N2-Acetylornithine

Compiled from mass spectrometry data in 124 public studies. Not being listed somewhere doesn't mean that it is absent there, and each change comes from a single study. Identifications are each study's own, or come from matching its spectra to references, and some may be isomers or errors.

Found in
- feces (Mus musculus)  15 studies
- feces (Homo sapiens)  13 studies
- blood serum (Mus musculus)  8 studies
- blood serum (Homo sapiens)  7 studies
- blood plasma (Homo sapiens)  4 studies
- colon contents (Mus musculus)  4 studies
- cecal contents (Mus musculus)  3 studies
- liver (Mus musculus)  3 studies
- cecal contents (Rattus norvegicus)  3 studies
- blood serum (Rattus norvegicus)  3 studies
- rumen fluid (Bos taurus)  2 studies
- cultured cells (Acidithiobacillus ferrooxidans)  1 study
- intestinal contents (Acrossocheilus fasciatus)  1 study
- fruiting body (Auricularia heimuer)  1 study
- cultured cells (Auxenochlorella pyrenoidosa)  1 study
- rumen fluid (Bos grunniens)  1 study
- blood serum (Bos taurus)  1 study
- blood plasma (Bos taurus)  1 study
- cultured cells (Candida glabrata)  1 study
- inflorescence (Cannabis sativa)  1 study
- rumen fluid (Capra hircus)  1 study
- whole body (Drosophila melanogaster)  1 study
- feces (Felis catus)  1 study
- mycelium (Fusarium oxysporum)  1 study
- leaf (Glycine max)  1 study
- root (Glycine max)  1 study
- seed (Glycine max)  1 study
- stem (Glycine max)  1 study
- cultured cells (Hannaella zeae)  1 study
- bronchoalveolar lavage fluid (Homo sapiens with Mycoplasma pneumoniae)  1 study
- vaginal secretion (Homo sapiens)  1 study
- colostrum (Homo sapiens)  1 study
- saliva (Homo sapiens)  1 study
- left atrial appendage (Homo sapiens)  1 study
- kidney (Homo sapiens)  1 study
- sputum (Homo sapiens)  1 study
- urine (Homo sapiens)  1 study
- skin (Homo sapiens)  1 study
- H9 embryonic stem cells (Homo sapiens)  1 study
- ISE6 cells (Ixodes scapularis)  1 study
- ISE6 cells (Ixodes scapularis with Anaplasma phagocytophilum)  1 study
- ISE6 cells (Ixodes scapularis with Borrelia burgdorferi)  1 study
- ISE6 cells (Ixodes scapularis with Rickettsia buchneri)  1 study
- cultured cells (Klebsiella pneumoniae)  1 study
- cultured cells (Komagataella phaffii)  1 study
- seed (Medicago truncatula)  1 study
- intestinal contents (Mus musculus)  1 study
- feces (Mus musculus with Romboutsia ilealis)  1 study
- blood plasma (Mus musculus)  1 study
- colonic contents (Mus musculus)  1 study
- gut contents (Mus musculus)  1 study
- cultured cells (Nostoc sp.)  1 study
- cultured cells (Prochlorococcus marinus)  1 study
- cultured cells (Pseudomonas umsongensis)  1 study
- feces (Rattus norvegicus)  1 study
- colon (Rattus norvegicus)  1 study
- feces (Rhinolophus ferrumequinum)  1 study
- cultured cells (Saccharomyces cerevisiae)  1 study
- intestinal contents (Siniperca chuatsi)  1 study
- leaf (Solanum lycopersicum)  1 study
- root tip (Solanum lycopersicum)  1 study
- cultured cells (Staphylococcus aureus)  1 study
- cultured cells (Streptomyces ambofaciens)  1 study
- biceps femoris muscle (Sus scrofa)  1 study
- blood serum (Sus scrofa)  1 study
- cultured cells (Synechococcus sp.)  1 study
- feces (Trachemys scripta elegans)  1 study
- leaf (Triticum aestivum)  1 study
- leaf (Vitis vinifera)  1 study
- cultured cells (Yarrowia lipolytica)  1 study
- pasture forage (microbial community)  1 study
- agricultural soil (microbial community)  1 study
- supragingival dental plaque (microbial community with Homo sapiens)  1 study

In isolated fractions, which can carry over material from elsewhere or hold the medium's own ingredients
- cultured cells, culture medium (Akkermansia muciniphila)  1 study
- cultured cells, extracellular vesicles (Alicyclobacillus acidoterrestris)  1 study
- cultured cells, culture medium (Bacillus sp. HC-1)  1 study
- culture medium (Enterobacter ludwigii)  1 study
- cultured cells, culture medium (Enterococcus faecalis)  1 study
- cultured cells, outer membrane vesicles (Escherichia coli)  1 study
- cultured cells, culture medium (Gordonia sp. HAEJ-1)  1 study
- cultured cells, culture medium (Klebsiella aerogenes)  1 study
- cultured cells, outer membrane vesicles (Lactococcus lactis)  1 study
- cultured cells, culture medium (Leucobacter sp. HA-1 with Bacillus sp. HC-1)  1 study
- cultured cells, culture medium (Leucobacter sp. HA-1 with Gordonia sp. HAEJ-1)  1 study
- cultured cells, culture medium (Morganella morganii)  1 study
- cultured cells, culture medium (Proteus mirabilis)  1 study
- cultured cells, culture medium (Providencia stuartii)  1 study
- root, root exudate (Prunus persica)  1 study
- cultured cells, culture medium (Pseudarthrobacter oxydans)  1 study
- cultured cells, culture medium (Saccharomyces cerevisiae)  1 study
- cultured cells, culture medium (Staphylococcus aureus)  1 study
- synthetic bacterial community culture, culture medium (microbial community)  1 study

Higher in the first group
- Roundup 50 mg/kg/day glyphosate equivalent (90 days) vs untreated [blood serum of female Sprague-Dawley rats]: 1.8x (n=10)
- chronic kidney disease vs healthy [human serum]: 2.6x (n=9)
- Charles River (hyperparasitemia-susceptible) vs Jackson (resistant) vendor mice [cecal content of 7-week-old female C57BL/6 mice]: 1.8x (n=6)
- chronic venous ulcer edge vs unwounded skin [skin biopsies from the lower leg of older human adults]: 1.7x (n=9)

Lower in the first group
- Jinhua vs Landrace × Yorkshire pigs, at 180 days of age [biceps femoris muscle of 180-day-old pigs]: 2.4x (n=6)
- pvdA deletion vs wild type, both grown with 2.0 mg/L cadmium [cells of Pseudomonas umsongensis strain CR14]: 2.1x (n=6)
- ASN2 deletion vs wild type, both 3 h in DMEM [Candida glabrata cells incubated in DMEM]: 3.6x (n=6)
- tylosin-selected macrolide-resistant strain vs sensitive parent strain [Streptococcus suis ATCC 700794 cells grown in Todd-Hewitt broth to exponential phase]: 4.1x (n=6)
- infants vs their mothers, 3 months postpartum [stool of human infants vs stool of postpartum mothers]: 2.1x (n=41)
- antibiotic treatment vs untreated [feces of female C57BL/6J mice]: 9x (n=8)
- high-fat high-sucrose diet vs low-fat low-sucrose diet [liver of C57BL/6 mice]: 1.6x (n=8)
- high-protein low-oil substitution line vs Suinong14 [roots of Glycine max plants at 85 days]: 2.5x (n=6)
- high sugar diet (7 days) vs control diet, both refed with glucose [bodies (thorax and abdomen) of adult male Drosophila melanogaster (w1118CS)]: 5.5x (n=5)